Title: Metabolites of AOM/DSS-induced colorectal tumours from female C57BL/6J mice without bacterial intervention (positive-mode LC-MS)

Colorectal tumours were raised in female C57BL/6J mice by treatment with the carcinogen azoxymethane and the colitis-inducing agent dextran sulfate sodium. This control group received no bacteria. Tumour extracts were profiled by untargeted reverse-phase LC-MS in positive ion mode, which favours amines, carnitines and choline lipids.

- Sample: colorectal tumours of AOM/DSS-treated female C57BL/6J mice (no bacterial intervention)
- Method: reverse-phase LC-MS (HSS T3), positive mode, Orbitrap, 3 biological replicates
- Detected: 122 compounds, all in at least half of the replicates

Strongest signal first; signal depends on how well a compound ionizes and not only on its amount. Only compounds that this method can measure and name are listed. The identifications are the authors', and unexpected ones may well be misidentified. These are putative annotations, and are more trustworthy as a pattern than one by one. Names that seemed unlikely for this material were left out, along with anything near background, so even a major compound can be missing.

- LPC 16:0
- LPC 18:0
- Creatine
- Hypoxanthine
- LPC 18:2
- CAR 2:0
- LPC 18:1
- Glycerophosphocholine
- Nicotinamide
- Proline
- Arginine
- Methionine
- 5-Aminovaleric acid betaine
- Xanthine
- CAR 4:0
- Carnitine
- LPC 14:0
- LPC 15:0
- Taurine
- PC 14:0_16:0
- LPC 22:6
- PC 34:1
- Uracil
- PC 16:0_22:5
- Nicotinic acid
- CAR 16:0
- Lysine
- Pro-Leu
- Uric acid
- PC 16:0_16:1
- MG 18:1
- Pantothenic acid
- Pro-Pro
- LPC 18:3
- CAR 5:0
- PC 34:2
- Tryptophan
- LPC 20:1
- CAR 3:0
- Histidine
- Creatinine
- AMP
- Dimethylarginine
- Glucose 1-phosphate
- PC 18:0_22:6
- PC 18:0_18:2
- Pyroglutamic acid
- LPE 18:2
- Spermidine
- PC 38:5
- LPC P-16:0
- Deoxycarnitine
- LPC O-18:0
- ADP
- PC 18:2_20:4
- CAR 20:4
- Guanine
- Ala-Leu
- MG 16:0
- PC 16:1_18:1
- PC P-16:0_16:0
- PC 18:0_20:4
- SM 18:1;O2/16:0
- PC 14:0_18:1
- PC 16:0_20:3
- PC 16:0_22:6
- Sphinganine
- Cytosine
- gamma-Glu-Leu
- LPC O-18:1
- Ile-Glu
- N6,N6,N6-Trimethyllysine
- PS 36:1
- CAR 18:2
- N-Acetylneuraminic acid
- Riboflavin
- GABA
- CAR 14:0
- LPC 20:5
- Palmitoylethanolamide
- Asparagine
- PC O-18:1_20:4
- LPC P-18:1
- Cysteine-glutathione disulfide
- Linoleoyl ethanolamide
- Urocanic acid
- Methionine sulfoxide
- Fructose 1,6-bisphosphate
- PC 16:0_18:0
- Homoarginine
- Anserine
- gamma-Glu-Phe
- PG 18:1_18:1
- 4-Pyridoxic acid
- N1-Methyl-2-pyridone-5-carboxamide
- Ornithine
- FMN
- CAR 6:0
- 1-Pyrroline-5-carboxylic acid
- Spermine
- Lys-Leu
- CAR 18:1
- Cadaverine
- Cyclo(Leu-Pro)
- N-Acetylglucosamine
- Sphingosine
- FAD
- Cyclo(Phe-Pro)
- Taurocholic acid
- 4-Guanidinobutanoic acid
- 5-Hydroxyindoleacetic acid
- PS 18:0_22:5
- Histamine
- CAR 16:1
- Pro-Gln
- CAR 12:0
- Biliverdin IX alpha
- Leu-Phe
- CAR 8:0
- CAR 10:0
- Phenylacetylglycine
- Leu-Leu

Lysophosphatidylcholines dominate, with LPC 16:0 highest. Creatine, hypoxanthine, acetylcarnitine and glycerophosphocholine follow, all typical of metabolically active tissue, and a series of acylcarnitines and phosphatidylcholines is also present.